== Methyl stearate ==

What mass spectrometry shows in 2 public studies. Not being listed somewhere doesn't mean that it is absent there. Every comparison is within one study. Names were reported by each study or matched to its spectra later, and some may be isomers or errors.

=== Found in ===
sebum (Homo sapiens) [1 study]

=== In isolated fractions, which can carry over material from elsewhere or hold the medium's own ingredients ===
adipocytes, culture medium (Mus musculus) [1 study]

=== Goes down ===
Zeb1 overexpression vs control, in adipocytes after co-culture with breast cancer cells, in culture medium of mouse 3T3-derived cancer-associated adipocytes previously co-cultured with EO771 breast cancer cells: 1.6x (n=6)
Zeb1 overexpression vs control, in culture medium of mouse 3T3-derived adipocytes previously co-cultured with EO771 breast cancer cells: 1.6x (n=3)
Zeb1 overexpression vs control, both with A939572, in culture medium of mouse 3T3-derived adipocytes previously co-cultured with EO771 breast cancer cells: 1.6x (n=3)